## Gracillin

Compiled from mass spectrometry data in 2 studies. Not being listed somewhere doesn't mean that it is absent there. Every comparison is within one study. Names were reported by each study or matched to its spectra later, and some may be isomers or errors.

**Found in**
- rhizome (Paris fargesii)  1 study
- rhizome (Paris polyphylla)  1 study
- rhizome (Paris polyphylla var. yunnanensis)  1 study